**SM 42:3**

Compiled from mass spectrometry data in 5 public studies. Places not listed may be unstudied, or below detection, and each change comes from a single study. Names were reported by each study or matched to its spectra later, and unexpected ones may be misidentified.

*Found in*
  blood plasma (Homo sapiens); 2 studies
  colorectal cancer organoids (Homo sapiens); 1 study
  blood serum (Homo sapiens); 1 study
  blood plasma (Mus musculus); 1 study